# Fecal metabolite levels in young rats after sham surgery, neonatal hypoxic–ischemic injury, or injury plus sodium butyrate

Rat pups aged 7–10 days had either sham surgery or left carotid artery ligation followed by 2 h at 8% oxygen. This is the Rice–Vannucci model of neonatal hypoxic–ischemic brain damage. Injured pups then received saline or sodium butyrate (100 mg/kg) by stomach tube daily for two weeks, and sham pups received saline. Colonic and rectal feces were then profiled by untargeted GC-MS; butyrate is a short-chain fatty acid made by gut bacteria and is studied here as a gut–brain messenger.

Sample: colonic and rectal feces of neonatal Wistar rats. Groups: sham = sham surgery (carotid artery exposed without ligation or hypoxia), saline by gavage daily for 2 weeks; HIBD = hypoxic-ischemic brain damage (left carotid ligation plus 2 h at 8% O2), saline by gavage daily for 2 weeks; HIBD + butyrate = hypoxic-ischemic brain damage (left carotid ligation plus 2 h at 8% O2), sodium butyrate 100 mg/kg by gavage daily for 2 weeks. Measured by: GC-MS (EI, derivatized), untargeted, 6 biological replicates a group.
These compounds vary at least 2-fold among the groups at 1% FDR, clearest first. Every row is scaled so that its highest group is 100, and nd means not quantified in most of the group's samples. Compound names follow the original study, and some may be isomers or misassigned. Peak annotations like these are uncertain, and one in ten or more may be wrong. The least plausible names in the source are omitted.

• Caproic acid; sham = 100, HIBD = 2, HIBD + butyrate = 20
• Succinic acid; sham = 100, HIBD = 10, HIBD + butyrate = 40
• Valeric acid; sham = 100, HIBD = 16, HIBD + butyrate = 30
• 3-Hydroxybutyric acid; sham = 100, HIBD = 10, HIBD + butyrate = 80
• Glutamine; sham = 100, HIBD = 22, HIBD + butyrate = 11
• Aspartic acid; sham = 100, HIBD = 27, HIBD + butyrate = 10
• Phenylalanine; sham = 100, HIBD = 38, HIBD + butyrate = 19
• Erythritol; sham = 24, HIBD = 30, HIBD + butyrate = 100
• Arabitol; sham = 18, HIBD = 23, HIBD + butyrate = 100
• Hydrocinnamic acid; sham = 100, HIBD = 24, HIBD + butyrate = 35
• 4-Hydroxyphenylacetic acid; sham = 100, HIBD = 24, HIBD + butyrate = 71
• Phenylacetic acid; sham = 100, HIBD = 18, HIBD + butyrate = 29
• Adenine; sham = 15, HIBD = 100, HIBD + butyrate = 35
• Tyrosine; sham = 100, HIBD = 32, HIBD + butyrate = 25
• Pyruvic acid; sham = 16, HIBD = 100, HIBD + butyrate = 62
• Gluconic acid; sham = 15, HIBD = 100, HIBD + butyrate = 59
• Lactic acid; sham = 15, HIBD = 100, HIBD + butyrate = 81
• Methionine; sham = 100, HIBD = 36, HIBD + butyrate = 33
• 2-Hydroxy-3-methylbutyric acid; sham = 19, HIBD = 87, HIBD + butyrate = 100
• Guanine; sham = 100, HIBD = 26, HIBD + butyrate = 30
• 3-Methyl-2-oxovaleric acid; sham = 100, HIBD = 33, HIBD + butyrate = 29
• Cadaverine; sham = 41, HIBD = 15, HIBD + butyrate = 100
• Mannose; sham = 100, HIBD = 17, HIBD + butyrate = 51
• 2-Oxobutanoic acid; sham = 81, HIBD = 100, HIBD + butyrate = 42
• GABA; sham = 10, HIBD = 16, HIBD + butyrate = 100
• Uric acid; sham = 49, HIBD = 100, HIBD + butyrate = 47
• 5-Aminopentanoic acid; sham = 32, HIBD = 100, HIBD + butyrate = 94
• 4-Hydroxyproline; sham = 38, HIBD = 79, HIBD + butyrate = 100
• Malic acid; sham = 83, HIBD = 100, HIBD + butyrate = 43
• Benzoic acid; sham = 68, HIBD = 100, HIBD + butyrate = 40
• Desaminotyrosine; sham = 50, HIBD = 51, HIBD + butyrate = 100
• Creatinine; sham = 67, HIBD = 47, HIBD + butyrate = 100

Caproic and valeric acid, succinic acid and several bacterial aromatic acids (phenylacetic, 4-hydroxyphenylacetic, hydrocinnamic) are highest in sham feces. Lactic and pyruvic acid peak after injury. Erythritol, arabitol, GABA and cadaverine peak in butyrate-treated animals; pups were raised with their dams, so litter can shape the gut microbiota alongside treatment.